Title: Metabolites detected in healthy human EDTA plasma by positive-mode reversed-phase LC-MS

Morning EDTA plasma from healthy volunteers, without vascular malformations or metabolic syndrome, was analysed by untargeted reversed-phase liquid chromatography with high-resolution tandem mass spectrometry in positive ionization mode. The volunteers were the control group in a study of extracranial arteriovenous malformations. Positive mode favours basic and zwitterionic compounds such as amino acids, acylcarnitines, choline-containing lipids and nucleosides.

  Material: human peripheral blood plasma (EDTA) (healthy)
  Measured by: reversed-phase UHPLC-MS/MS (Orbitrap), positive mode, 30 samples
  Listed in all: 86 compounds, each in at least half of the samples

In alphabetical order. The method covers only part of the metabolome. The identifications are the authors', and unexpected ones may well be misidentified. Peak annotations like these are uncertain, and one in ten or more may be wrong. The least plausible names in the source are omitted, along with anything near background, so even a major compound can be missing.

  1-Methylhistidine
  1-Methylnicotinamide
  2-Methylbutyrylcarnitine
  3-Hydroxyisovalerylcarnitine
  5'-Methylthioadenosine
  9-HODE
  Adenosine
  ADMA
  Arginine
  Betaine
  Bilirubin
  Caffeine
  CAR 10:0
  CAR 12:0
  CAR 14:0
  CAR 14:1
  CAR 16:1
  CAR 18:2
  CAR 2:0
  CAR 3:0
  CAR 4:0
  CAR 6:0
  CAR 8:0
  Carnitine
  Cer 18:1;O2/16:0
  Cholic acid
  Choline
  Cortisol
  Creatinine
  gamma-Glu-Leu
  Glu-Val
  Glycochenodeoxycholic acid
  Hippuric acid
  Hydroxyisocaproic acid
  Hypoxanthine
  Isobutyrylglycine
  Isovalerylglycine
  Kynurenine
  Linoleic acid
  Linoleoyl ethanolamide
  LPC 17:0
  LPC 18:1
  LPC 18:3
  LPC 20:2
  LPC 20:4
  LPC 22:4
  LPC 22:5
  LPC 22:6
  LPE 16:0
  LPE 16:1
  LPE 18:0
  LPE 18:1
  LPE 18:2
  LPE 20:3
  LPE 22:6
  LPI 16:0
  LPI 20:4
  Lysine
  Methionine
  N1-Methyl-2-pyridone-5-carboxamide
  N4-Acetylcytidine
  Ornithine
  Palmitoylethanolamide
  Pantothenic acid
  PC 18:0_20:3
  PC 18:0_22:5
  PC P-16:0/16:0
  PC P-18:0/16:0
  PC P-18:0/22:4
  PC P-18:0_20:3
  Phenylalanine
  PI 18:1_18:1
  Pipecolic acid
  Proline
  Pseudouridine
  Pyroglutamic acid
  Riboflavin
  SDMA
  SM 18:1;O2/24:0
  Stearoyl ethanolamide
  Theophylline
  Trimethylamine N-oxide
  Tryptophan
  Tyrosine
  Uracil
  Uric acid

Short- to long-chain acylcarnitines and free carnitine form a large group, reflecting fatty acid and branched-chain amino acid oxidation. Lysophosphatidylcholines, lysophosphatidylethanolamines, plasmalogen-type phosphatidylcholines, a ceramide and a sphingomyelin represent circulating phospholipids and sphingolipids. Dietary and microbial markers such as caffeine, theophylline, trimethylamine N-oxide and hippuric acid also appear, alongside the NAD catabolites 1-methylnicotinamide and N1-methyl-2-pyridone-5-carboxamide.